## Polar metabolites in Escherichia coli clinical isolate MS14384 after 2 h in RPMI 1640 medium

A clinical Escherichia coli isolate from a sepsis collection was grown overnight in rich broth and then moved into RPMI 1640 medium for two hours. The cells were then rapidly chilled, washed and extracted. Polar metabolites were derivatized and measured by targeted GC-MS/MS. These RPMI-incubated cells are the reference condition for a comparison with cells exposed to human serum.

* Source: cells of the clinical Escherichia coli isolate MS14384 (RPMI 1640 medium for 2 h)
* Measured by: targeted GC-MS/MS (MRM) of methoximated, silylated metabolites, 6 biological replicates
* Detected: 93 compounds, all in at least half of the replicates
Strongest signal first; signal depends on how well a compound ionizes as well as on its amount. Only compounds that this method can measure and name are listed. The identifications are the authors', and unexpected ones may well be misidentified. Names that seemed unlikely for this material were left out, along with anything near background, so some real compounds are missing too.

* Phosphate
* Trehalose
* Alanine
* Succinic acid
* Valine
* Maltose
* Isoleucine
* Glutamic acid
* Leucine
* Aspartic acid
* Glucose 6-phosphate
* Nicotinamide
* Uracil
* Proline
* Dimethylglycine
* Glycine
* Tyrosine
* Glucose
* Hypoxanthine
* Lactic acid
* Xanthine
* Phenylalanine
* Glycerol 3-phosphate
* Pantothenic acid
* Ribose 5-phosphate
* Adenine
* Cysteine
* 2-Aminoadipic acid
* Glyceric acid
* Palmitic acid
* beta-Alanine
* Dihydroxyacetone phosphate
* Uridine
* N-Acetylmannosamine
* Serine
* 2-Phosphoglyceric acid
* Nicotinic acid
* Stearic acid
* Fumaric acid
* Glycolic acid
* Mannitol
* Phosphoenolpyruvic acid
* Threonine
* Thymine
* Malic acid
* Fructose 1-phosphate
* Fructose
* Pyruvic acid
* Citric acid
* 2-Aminopimelic acid
* Mannose 6-phosphate
* Caproic acid
* Glycerol 2-phosphate
* 2-Hydroxyglutaric acid
* Cadaverine
* Homocysteine
* Cytosine
* Ethanolamine
* Ribose
* Inosine
* Lauric acid
* Caprylic acid
* Arginine
* Sedoheptulose 7-phosphate
* 2-Oxoglutaric acid
* Myristic acid
* Methionine
* 4-Hydroxybenzoic acid
* Guanine
* myo-Inositol
* Citramalic acid
* Mesaconic acid
* Arabinose
* 3-Hydroxybutyric acid
* Phenyllactic acid
* Glutaric acid
* Phenylacetic acid
* Dihydrouracil
* Adenosine
* Palmitoleic acid
* Oleic acid
* Heptadecanoic acid
* Thymidine
* Acetylglycine
* Erythritol
* 1-Hexadecanol
* Lysine
* N6-Acetyllysine
* Methylsuccinic acid
* 4-Aminobenzoic acid
* 2-Hydroxy-3-methylbutyric acid
* Homoserine
* cis-Aconitic acid

Phosphate, trehalose and alanine head the list. Succinate, valine, maltose, isoleucine, glutamate and leucine follow closely, with aspartate just behind. Compound responses vary in this assay, so rank is only an approximate guide to abundance.